## Serum lipids in stage III clear cell renal cell carcinoma compared with healthy controls (Homo sapiens)

Sera from untreated patients with stage III clear cell renal cell carcinoma, in which the tumour has grown into major veins or perinephric tissue or reached regional lymph nodes, were compared with sera from healthy adults of similar age. Lipids were precipitated and extracted with cold isopropanol and measured by UPLC–QTOF mass spectrometry in negative ion mode.

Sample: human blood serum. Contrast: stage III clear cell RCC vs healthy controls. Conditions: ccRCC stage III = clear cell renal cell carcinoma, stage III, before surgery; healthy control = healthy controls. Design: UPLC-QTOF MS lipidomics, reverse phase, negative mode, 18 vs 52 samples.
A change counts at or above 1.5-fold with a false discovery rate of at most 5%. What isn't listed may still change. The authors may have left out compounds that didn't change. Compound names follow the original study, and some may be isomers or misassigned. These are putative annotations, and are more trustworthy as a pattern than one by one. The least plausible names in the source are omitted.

Of 11 compounds tested, none was higher and 2 lower in “ccRCC stage III” than in “healthy control”.

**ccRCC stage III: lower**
2-Hydroxymyristic acid — 3.6×, 14/14 agree
LPC 16:0 — 1.7×, 17/18 agree

Patient sera have less 2-hydroxymyristic acid, down about 3.6-fold, and less LPC 16:0, a major circulating lysophosphatidylcholine. A comparable pattern is present across all kidney cancer groups in this cohort.